== Lipids in tail adipose tissue of Small-tail Han sheep (Ovis aries) ==

Fat from the tail base of adult female Small-tail Han sheep, a short fat-tailed breed, was extracted with dichloromethane–methanol. The extract was profiled by untargeted reversed-phase liquid chromatography–tandem mass spectrometry in negative ion mode. Triglycerides, the bulk of stored fat, ionize poorly in this mode, so free fatty acids and polar lipids dominate what is seen.

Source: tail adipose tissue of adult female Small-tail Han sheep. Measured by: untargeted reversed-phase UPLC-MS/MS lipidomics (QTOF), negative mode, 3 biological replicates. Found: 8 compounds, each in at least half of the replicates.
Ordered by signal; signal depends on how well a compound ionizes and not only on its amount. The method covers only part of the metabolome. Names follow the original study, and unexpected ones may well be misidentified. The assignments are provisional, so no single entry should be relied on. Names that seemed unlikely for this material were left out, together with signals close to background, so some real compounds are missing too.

- Oleic acid
- PS 18:0_20:4
- Stearic acid
- PE P-18:0_22:6
- 9,10-DiHOME
- LPE 18:0
- Taurine
- Palmitic acid

Oleic and stearic acids lead the free fatty acids, with palmitic acid lower. Stearic acid is typical of ruminant fat, because rumen microbes hydrogenate dietary unsaturated fatty acids. Membrane lipids such as an arachidonate-containing phosphatidylserine and a DHA-containing ethanolamine plasmalogen also give strong signals.